3-(2-Hydroxyphenyl)propanoic acid

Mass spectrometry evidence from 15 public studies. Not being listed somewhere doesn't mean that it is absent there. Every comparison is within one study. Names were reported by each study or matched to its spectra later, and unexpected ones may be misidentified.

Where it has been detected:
blood serum (Homo sapiens) | 3 studies
blood serum (Mus musculus) | 3 studies
feces (Mus musculus) | 2 studies
feces (Felis catus) | 1 study
cecal contents (Gallus gallus) | 1 study
feces (Gallus gallus) | 1 study
urine (Homo sapiens) | 1 study
feces (Homo sapiens) | 1 study
cecal content (Rattus norvegicus) | 1 study
blood serum (Rattus norvegicus) | 1 study
cecal content (Sus scrofa) | 1 study